## Gluconic acid (entries 1 to 237 of 474)

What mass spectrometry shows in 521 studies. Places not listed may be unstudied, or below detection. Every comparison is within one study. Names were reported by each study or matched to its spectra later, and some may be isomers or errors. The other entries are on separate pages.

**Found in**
- blood serum (Mus musculus) — 39 studies
- blood plasma (Homo sapiens) — 38 studies
- feces (Homo sapiens) — 30 studies
- blood serum (Homo sapiens) — 29 studies
- feces (Mus musculus) — 26 studies
- liver (Mus musculus) — 21 studies
- urine (Homo sapiens) — 12 studies
- blood serum (Rattus norvegicus) — 11 studies
- blood plasma (Mus musculus) — 10 studies
- blood (Homo sapiens) — 7 studies
- cecal contents (Mus musculus) — 7 studies
- cecal contents (Gallus gallus) — 5 studies
- brain (Mus musculus) — 5 studies
- blood serum (Sus scrofa) — 5 studies
- blood serum (Bos taurus) — 4 studies
- milk (Bos taurus) — 4 studies
- saliva (Homo sapiens) — 4 studies
- intestinal contents (Mus musculus) — 4 studies
- feces (Rattus norvegicus) — 4 studies
- root (Arabidopsis thaliana) — 3 studies
- root (Glycine max) — 3 studies
- red blood cells (Homo sapiens) — 3 studies
- colon contents (Mus musculus) — 3 studies
- colon (Mus musculus) — 3 studies
- gastrocnemius muscle (Mus musculus) — 3 studies
- leaf (Nicotiana tabacum) — 3 studies
- cultured cells (Salmonella enterica) — 3 studies
- fruit (Solanum lycopersicum) — 3 studies
- hindgut (Apis mellifera) — 2 studies
- feces (Bos taurus) — 2 studies
- blood plasma (Bos taurus) — 2 studies
- rumen fluid (Bos taurus) — 2 studies
- leaf (Camellia sinensis) — 2 studies
- cultured cells (Candida glabrata) — 2 studies
- blood serum (Capra hircus) — 2 studies
- intestinal contents (Cyprinus carpio) — 2 studies
- head (Drosophila melanogaster) — 2 studies
- liver (Eleutheronema tetradactylum) — 2 studies
- cultured cells (Escherichia coli) — 2 studies
- blood serum (Gallus gallus) — 2 studies
- breast milk (Homo sapiens) — 2 studies
- cultured cells (Komagataella phaffii) — 2 studies
- root (Medicago sativa) — 2 studies
- placenta (Mus musculus) — 2 studies
- heart (Mus musculus) — 2 studies
- stomach (Mus musculus) — 2 studies
- kidney (Mus musculus) — 2 studies
- urine (Mus musculus) — 2 studies
- quadriceps muscle (Mus musculus) — 2 studies
- grain (Oryza sativa) — 2 studies
- longissimus dorsi muscle (Ovis aries) — 2 studies
- cultured cells (Pseudomonas putida) — 2 studies
- kidney (Rattus norvegicus) — 2 studies
- urine (Rattus norvegicus) — 2 studies
- blood plasma (Rattus norvegicus) — 2 studies
- liver (Rattus norvegicus) — 2 studies
- cultured cells (Saccharomyces cerevisiae) — 2 studies
- cultured cells (Schizosaccharomyces pombe) — 2 studies
- cultured cells (Staphylococcus aureus) — 2 studies
- blood plasma (Sus scrofa) — 2 studies
- milk (Sus scrofa) — 2 studies
- wine (Vitis vinifera) — 2 studies
- whey (Acetobacter fabarum with Lactococcus lactis with Bos taurus) — 1 study
- whey (Acetobacter ghanensis with Lactococcus lactis with Bos taurus) — 1 study
- cultured cells (Acinetobacter baumannii) — 1 study
- intestinal contents (Acrossocheilus fasciatus) — 1 study
- skin (Ahaetulla prasina) — 1 study
- leaf (Amaranthus caudatus) — 1 study
- seed (Amaranthus caudatus) — 1 study
- leaf (Amaranthus cruentus) — 1 study
- seed (Amaranthus cruentus) — 1 study
- leaf (Amaranthus hypochondriacus) — 1 study
- seed (Amaranthus hypochondriacus) — 1 study
- cultured cells (Amphidinium sp.) — 1 study
- abdomen (Apis mellifera) — 1 study
- seedling (Arabidopsis thaliana) — 1 study
- seed (Arabidopsis thaliana) — 1 study
- aerial parts (Arabidopsis thaliana) — 1 study
- leaf (Arabidopsis thaliana) — 1 study
- leaf (Arabidopsis thaliana with Pseudomonas syringae) — 1 study
- leaf (Arachis hypogaea) — 1 study
- mycelium (Aspergillus fumigatus) — 1 study
- conidia (Aspergillus nidulans) — 1 study
- cultured cells (Auxenochlorella pyrenoidosa) — 1 study
- leaf (Avena sativa) — 1 study
- grain (Avena sativa) — 1 study
- cultured cells (Bacillus siamensis) — 1 study
- taproot (Beta vulgaris) — 1 study
- brain (Bombus terrestris) — 1 study
- whole organism (Bombyx mori) — 1 study
- whole larva (Bombyx mori) — 1 study
- liver (Bos grunniens) — 1 study
- milk (Bos grunniens) — 1 study
- liver (Bos taurus) — 1 study
- rectal contents (Bos taurus) — 1 study
- colostrum (Bos taurus) — 1 study
- shoot (Brassica napus) — 1 study
- milk (Bubalus bubalis) — 1 study
- tea infusion (Camellia sinensis) — 1 study
- ovary (Canis lupus familiaris) — 1 study
- blood serum (Canis lupus familiaris) — 1 study
- blood plasma (Canis lupus familiaris) — 1 study
- inflorescence (Cannabis sativa) — 1 study
- skeletal muscle (Capra hircus) — 1 study
- rectal contents (Capra hircus) — 1 study
- rumen fluid (Capra hircus) — 1 study
- milk (Capra hircus) — 1 study
- feces (Capra hircus) — 1 study
- uterus (Capra hircus) — 1 study
- shoot apical meristem (Carica papaya) — 1 study
- feces (Cervus elaphus) — 1 study
- cultured cells (Chaetoceros sp.) — 1 study
- leaf (Chimonobambusa quadrangularis) — 1 study
- fruit pith (Citrus reticulata) — 1 study
- pistil (Clematis) — 1 study
- cultured cells (Comamonas testosteroni) — 1 study
- leaf (Cucumis sativus) — 1 study
- hypocotyl (Cucurbita moschata) — 1 study
- root (Cucurbita pepo) — 1 study
- larva (Danio rerio) — 1 study
- cultured cells (Ditylum sp.) — 1 study
- whole body (Drosophila melanogaster) — 1 study
- third instar larva (Drosophila melanogaster) — 1 study
- intestine (Eleutheronema tetradactylum) — 1 study
- leaf (Epimedium brevicornu) — 1 study
- leaf (Epimedium brevicornu with Aspergillus cristatus) — 1 study
- fruit (Fragaria x ananassa) — 1 study
- fruit (Fragaria × ananassa) — 1 study
- mycelium (Fusarium oxysporum) — 1 study
- blood plasma (Gallus gallus) — 1 study
- blood plasma (Gallus gallus with Mycoplasma synoviae) — 1 study
- intestinal contents (Gallus gallus) — 1 study
- seminal plasma (Gallus gallus) — 1 study
- cecum (Gallus gallus) — 1 study
- feces (Gallus gallus) — 1 study
- subcutaneous adipose tissue (Gallus gallus domesticus) — 1 study
- tuber (Gastrodia elata with Heyndrickxia coagulans) — 1 study
- trophozoites (Giardia duodenalis) — 1 study
- trophozoites (Giardia duodenalis with Giardia lamblia virus) — 1 study
- leaf (Ginkgo biloba) — 1 study
- mycelium (Glomerella cingulata) — 1 study
- hypocotyl (Glycine max with Rhizoctonia solani) — 1 study
- tempeh (Glycine max with Rhizopus sp.) — 1 study
- leaf (Glycine max) — 1 study
- seed (Glycine max) — 1 study
- stem (Glycine max) — 1 study
- HEK293 cells (Homo sapiens) — 1 study
- HCCLM3 cells (Homo sapiens) — 1 study
- myometrium (Homo sapiens) — 1 study
- vaginal secretion (Homo sapiens) — 1 study
- vagina (Homo sapiens) — 1 study
- bronchoalveolar lavage fluid (Homo sapiens) — 1 study
- colostrum (Homo sapiens) — 1 study
- dried blood spot (Homo sapiens) — 1 study
- diabetic foot ulcer (Homo sapiens with Staphylococcus aureus) — 1 study
- cerebrospinal fluid (Homo sapiens) — 1 study
- monocytes (Homo sapiens) — 1 study
- CD14+ monocytes (Homo sapiens) — 1 study
- thrombus (Homo sapiens) — 1 study
- seminal plasma (Homo sapiens) — 1 study
- pluripotent stem cells (Homo sapiens) — 1 study
- definitive endoderm (Homo sapiens) — 1 study
- kidney (Homo sapiens) — 1 study
- biliary organoids (Homo sapiens) — 1 study
- SH-SY5Y cells (Homo sapiens) — 1 study
- AGS cells (Homo sapiens with Helicobacter pylori) — 1 study
- AGS cells (Homo sapiens with Helicobacter pylori with Latilactobacillus sakei) — 1 study
- AGS cells (Homo sapiens) — 1 study
- iPSC-derived neurons (Homo sapiens) — 1 study
- bronchial epithelial lining fluid (Homo sapiens) — 1 study
- nasal lavage fluid (Homo sapiens) — 1 study
- PC-3M cells (Homo sapiens) — 1 study
- skin (Homo sapiens) — 1 study
- patient-derived xenograft tumor (Homo sapiens with Mus musculus) — 1 study
- breast tumor (Homo sapiens) — 1 study
- meconium (Homo sapiens) — 1 study
- sputum (Homo sapiens) — 1 study
- HepaRG cells (Homo sapiens) — 1 study
- SCC13 cells (Homo sapiens) — 1 study
- semen (Homo sapiens) — 1 study
- MCF-7 cells (Homo sapiens) — 1 study
- glioblastoma xenograft (Homo sapiens with Mus musculus) — 1 study
- MDA-MB-231 cells (Homo sapiens) — 1 study
- neuroepithelial stem cells (Homo sapiens) — 1 study
- ascending aorta (Homo sapiens) — 1 study
- follicular fluid (Homo sapiens) — 1 study
- pancreas (Homo sapiens) — 1 study
- Panc 10.05 cells (Homo sapiens) — 1 study
- grain (Hordeum vulgare) — 1 study
- ISE6 cells (Ixodes scapularis) — 1 study
- ISE6 cells (Ixodes scapularis with Anaplasma phagocytophilum) — 1 study
- ISE6 cells (Ixodes scapularis with Borrelia burgdorferi) — 1 study
- ISE6 cells (Ixodes scapularis with Rickettsia buchneri) — 1 study
- cultured cells (Klebsiella pneumoniae) — 1 study
- fermented milk (Lactococcus lactis with Bos taurus) — 1 study
- whey (Lactococcus lactis with Bos taurus) — 1 study
- shoot (Lavandula angustifolia) — 1 study
- bud (Lycium barbarum) — 1 study
- forewing (Lycorma delicatula) — 1 study
- colon (Macaca fascicularis) — 1 study
- flower bud (Malus domestica) — 1 study
- leaf (Medicago sativa) — 1 study
- seed (Medicago truncatula) — 1 study
- cultured cells (Mesorhizobium metallidurans) — 1 study
- intestinal contents (Micropterus salmoides) — 1 study
- duodenal contents (Mus musculus) — 1 study
- jejunal contents (Mus musculus) — 1 study
- ileal contents (Mus musculus) — 1 study
- blood (Mus musculus) — 1 study
- dorsal skin (Mus musculus) — 1 study
- feces (Mus musculus with Chlamydia muridarum) — 1 study
- C2C12 cells (Mus musculus) — 1 study
- RAW264.7 cells (Mus musculus) — 1 study
- tumor-associated macrophages (Mus musculus) — 1 study
- femur (Mus musculus) — 1 study
- heart left ventricle (Mus musculus) — 1 study
- jejunum (Mus musculus) — 1 study
- feces (Mus musculus with Limosilactobacillus fermentum) — 1 study
- intestine (Mus musculus) — 1 study
- colorectal tumor (Mus musculus) — 1 study
- lung (Mus musculus) — 1 study
- liver tumor (Mus musculus) — 1 study
- J2 macrophages (Mus musculus) — 1 study
- J2 macrophages (Mus musculus with Cowpox virus) — 1 study
- gut contents (Mus musculus) — 1 study
- epididymal white adipose tissue (Mus musculus) — 1 study
- skeletal muscle (Mus musculus) — 1 study
- visceral white adipose tissue (Mus musculus) — 1 study
- embryonic stem cells (Mus musculus) — 1 study
- prostate (Mus musculus) — 1 study
- fetal serum (Mus musculus) — 1 study
- cerebral cortex (Mus musculus) — 1 study
- embryonic fibroblasts (Mus musculus) — 1 study
- induced renal tubular epithelial cells (Mus musculus) — 1 study
- mIMCD-3 cells (Mus musculus) — 1 study
- striatum (Mus musculus) — 1 study
- bone marrow monocytes (Mus musculus) — 1 study